# Lipid changes in a clsB deletion mutant of Bacteroides fragilis P207 compared with wild type

ClsB is one of two cardiolipin synthase family proteins in the gut bacterium Bacteroides fragilis. These phospholipase D-type enzymes can transfer phosphatidyl groups to form cardiolipin or other lipid products. A clean clsB deletion strain and the wild-type parent were grown to late-log phase in supplemented brain heart infusion medium. Whole-cell lipids were measured by reversed-phase LC-MS in negative mode, normalized to optical density.

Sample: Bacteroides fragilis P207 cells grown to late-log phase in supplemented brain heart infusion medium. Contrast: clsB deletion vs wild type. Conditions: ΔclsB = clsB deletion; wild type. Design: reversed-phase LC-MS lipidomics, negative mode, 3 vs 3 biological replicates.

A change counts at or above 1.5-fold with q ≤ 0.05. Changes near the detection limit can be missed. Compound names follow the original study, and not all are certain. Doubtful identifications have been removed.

Of 35 compounds compared, 4 were higher and 5 lower in “ΔclsB” than in “wild type”.

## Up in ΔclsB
compound,fold change
PE 25:0,2×
PS 25:0,1.9×
PE 26:0,1.7×
PE 27:0,1.7×

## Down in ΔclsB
name,fold change
PS-Cer 34:0,35×
LPE 17:0,2.2×
PS 15:0_17:0,1.8×
PE 15:0_17:0,1.7×
PA 31:0,1.5×

PS-Cer 34:0, a serine-phosphoryl ceramide, drops roughly 35-fold, suggesting ClsB is needed, directly or indirectly, for this lipid; some glycyl-seryl peptidolipids fall even more steeply, by hundreds- to thousands-fold. Short-chain saturated PE and PS species (25 to 27 carbons) roughly double, while the longer PE and PS 15:0_17:0 and LPE 17:0 decrease. A clsA deletion shifts the short-chain species in the same direction to a smaller degree but leaves PS-Cer 34:0 largely intact.